== LPG 22:6 ==

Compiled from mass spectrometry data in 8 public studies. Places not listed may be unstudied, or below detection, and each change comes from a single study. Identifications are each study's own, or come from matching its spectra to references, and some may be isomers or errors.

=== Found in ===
- heart left ventricle (Homo sapiens); 1 study
- esophageal squamous cell carcinoma cells (Homo sapiens); 1 study
- breast cancer cell lines (Homo sapiens); 1 study
- gastrocnemius muscle (Mus musculus); 1 study
- heart (Mus musculus); 1 study
- liver (Mus musculus); 1 study
- blood serum (Mus musculus); 1 study

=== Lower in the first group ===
- heart of mice | nicotinamide riboside chow (8 weeks) vs control chow, Taz knockout | 2.1x (n=6)
- resected lung tissue from patients with early-stage lung adenocarcinoma | early-stage lung adenocarcinoma tumour vs paired normal adjacent tissue | 2x (n=65)